== Hyp-Pro ==

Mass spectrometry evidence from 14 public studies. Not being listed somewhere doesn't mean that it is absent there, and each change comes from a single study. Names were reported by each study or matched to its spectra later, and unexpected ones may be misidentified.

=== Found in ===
* feces (Mus musculus): 4 studies
* jejunal contents (Bos taurus): 1 study
* feces (Homo sapiens): 1 study
* tear fluid (Homo sapiens): 1 study
* blood serum (Homo sapiens): 1 study
* colon contents (Mus musculus): 1 study
* blood plasma (Mus musculus): 1 study
* colonic contents (Mus musculus): 1 study
* cecal content (Mus musculus): 1 study
* cecal contents (Rattus norvegicus): 1 study
* intestinal contents (Siniperca chuatsi): 1 study

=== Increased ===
* caecal contents of juvenile BALB/c mice | LPS+OVA airway inflammation vs PBS control, females | 2.2× (n=5)